PC O-16:1_20:4

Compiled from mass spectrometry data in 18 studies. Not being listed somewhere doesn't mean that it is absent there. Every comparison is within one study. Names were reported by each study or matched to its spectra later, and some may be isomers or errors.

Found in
blood serum (Homo sapiens)	3 studies
blood plasma (Homo sapiens)	2 studies
colorectal tumor (Homo sapiens)	1 study
breast cancer xenograft (Homo sapiens with Mus musculus)	1 study
breast cancer xenograft (Homo sapiens with Mus musculus with Gallus gallus)	1 study
LIM1215 cells (Homo sapiens)	1 study
HEC-1-B cells (Homo sapiens)	1 study
OVCAR-8 cells (Homo sapiens)	1 study
786-O cells (Homo sapiens)	1 study
cancer-associated adipocytes (Mus musculus)	1 study
blood plasma (Mus musculus)	1 study
blood serum (Mus musculus)	1 study
liver (Mus musculus)	1 study
heart (Mus musculus)	1 study
kidney (Mus musculus)	1 study
blood serum (Rattus norvegicus)	1 study
backfat (Sus scrofa)	1 study